# Metabolites of Nicotiana tabacum leaf fermented 72 h with Bacillus velezensis HJ-16 (negative ion mode)

Cut tobacco leaves were sprayed with a suspension of Bacillus velezensis HJ-16 at 2% (v/w) and held for 72 h at 35 °C and 70% relative humidity with periodic stirring. The strain was isolated from flue-cured tobacco leaf surfaces and secretes heat-stable amylase, cellulase and protease. Methanol extracts were analysed by reverse-phase liquid chromatography with mass spectrometry in negative ion mode.

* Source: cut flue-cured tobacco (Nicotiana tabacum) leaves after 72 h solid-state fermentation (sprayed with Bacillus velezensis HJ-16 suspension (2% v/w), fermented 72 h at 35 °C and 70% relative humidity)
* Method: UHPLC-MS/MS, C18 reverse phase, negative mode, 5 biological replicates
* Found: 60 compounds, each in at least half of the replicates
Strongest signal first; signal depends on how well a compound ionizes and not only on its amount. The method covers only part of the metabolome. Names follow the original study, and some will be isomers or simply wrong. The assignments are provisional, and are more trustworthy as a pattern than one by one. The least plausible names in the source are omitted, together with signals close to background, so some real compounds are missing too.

* Malic acid
* Rutin
* 2-Isopropylmalic acid
* Fructose
* LPA 18:2
* Threonic acid
* Caffeic acid O-glucoside
* Salicylic acid
* LPA 18:3
* Gluconic acid
* LPA 18:1
* 13-HOTrE
* Succinic acid
* Citric acid
* Azelaic acid
* LPC 16:0
* Scopolin
* 4-Hydroxycinnamic acid
* Uridine
* Pantothenic acid
* LPC 18:2
* LPG 16:1
* LPE 18:2
* N-Acetylglutamic acid
* Guanosine
* Phenyllactic acid
* Isoleucine
* Sucrose
* LPI 16:0
* 4,5-Dicaffeoylquinic acid
* Inosine
* Glucuronic acid
* LPG 18:2
* Asparagine
* cis-Aconitic acid
* Citramalic acid
* LPG 16:0
* LPG 18:3
* LPC 18:0
* LPC 18:1
* 9-HOTrE
* LPE 18:3
* LPG 18:1
* LPC 18:3
* Malonic acid
* 2-Oxoglutaric acid
* Xanthine
* 12,13-DiHOME
* AMP
* GMP
* Jasmonic acid
* MGDG 18:3_18:3
* UMP
* Ascorbic acid
* Threonine
* LPE 16:0
* 4-p-Coumaroylquinic acid
* MGDG 18:2_18:3
* Gly-Leu
* Orotic acid

Malic acid and rutin lead the list, followed by 2-isopropylmalic acid, fructose and a series of lysophosphatidic acids. Phenylpropanoids, including caffeic acid O-glucoside, 4-hydroxycinnamic acid, scopolin and dicaffeoylquinic acid, are characteristic of tobacco leaf. The extract contains the leaf together with the inoculated bacteria and other surface microbes, so some compounds may come from microbial metabolism.